Lipids detected in shoots of 14-day-old wild-type Arabidopsis seedlings (negative ion mode)

Shoots of wild-type Col-0 Arabidopsis seedlings grown in vitro for 14 days were profiled by reverse-phase LC-MS lipidomics. These were the untreated controls, grown on medium with DMSO solvent only.

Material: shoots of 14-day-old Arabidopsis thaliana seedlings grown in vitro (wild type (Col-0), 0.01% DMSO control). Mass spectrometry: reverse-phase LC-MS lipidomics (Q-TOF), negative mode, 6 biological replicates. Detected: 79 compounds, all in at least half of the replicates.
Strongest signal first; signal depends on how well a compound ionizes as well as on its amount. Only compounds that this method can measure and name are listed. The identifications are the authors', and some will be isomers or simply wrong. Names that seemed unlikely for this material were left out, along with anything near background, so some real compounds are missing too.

MGDG 16:3_18:3; Docosyl p-coumarate; Icosyl coumarate; MGDG 18:3_18:3; PC 18:2_18:3; DGDG 18:3_18:3; PC 18:2_18:2; PC 16:0_18:2; PC 16:0_18:3; DGDG 16:3_18:3; PC 18:1_18:2; PG 16:0_18:2; MGDG 16:2_18:3.
Octadecyl coumarate; GlcCer 18:1;O3/16:0;O; PC 18:0_18:2; PC 16:0_18:1; MGDG 16:1_18:1; PC 18:0_18:3; MGDG 18:2_18:3; DGDG 16:2_18:3; MGDG 16:1_18:3; PG 16:1_18:1; DGDG 18:2_18:3; MGDG 16:1_18:2; GlcCer 18:1;O3/24:1;O.
MGDG 16:0_18:1; PG 16:0_16:1; PG 16:0_18:1; Docosyl caffeate; DGDG 16:0_18:3; MGDG 18:2_18:2; PE 18:2_18:2; GlcCer 18:1;O3/24:0;O; PC 16:1_18:3 or PC 16:2_18:2; PE 16:0_18:2; PE 18:2_18:3; Octadecyl caffeate; DGDG 16:0_18:2.
PC 16:3_18:3; PE 16:0_18:3; Hexacosyl coumarate; MGDG 18:3_18:3;O2; MGDG 16:1;O_18:3; HexCer 18:1;O3/22:0;O; MGDG 16:3_16:3; PC 18:2_20:2; LPC 18:2; Tetracosyl p-coumarate; DGDG 16:0_18:1; MGDG 18:3_18:3;O; PC 16:2_18:3 or PC 16:3_18:2.
MGMG 18:3; PG 16:0_16:0; PC 18:2_20:1; MGDG 16:1_16:3; Cer 18:1;O3/24:0; LPC 18:3; Cer 18:1;O3/24:1;O; PC 16:0_16:3; PE 18:3_18:3; PE 18:0_18:2; PE 16:0_11:0;O; PC 18:3_20:2; MGDG 16:2_16:3.
PE 18:2_11:0;O; LPC 16:0; Cer 18:1;O3/26:0; PC 18:3_18:2;O; MGDG 16:1;O_18:2; DGDG 18:0_18:3; PE 18:3_11:0;O; MGDG 16:0_16:3; PC 18:2_11:0;O; PC 9:0;O_18:3; PC 18:2_18:2;O; Cer 18:1;O3/26:0;O; PC 18:3_11:0;O.
PE 18:0_18:3.

The galactolipids MGDG and DGDG, which build chloroplast thylakoid membranes, appear near the top together with PC species. The most intense species is MGDG 16:3_18:3, as expected in Arabidopsis, whose plastids make 16:3-containing galactolipids. Fatty-alcohol esters of coumaric acid also rank high, but intensities are compared across lipid classes that ionize very differently.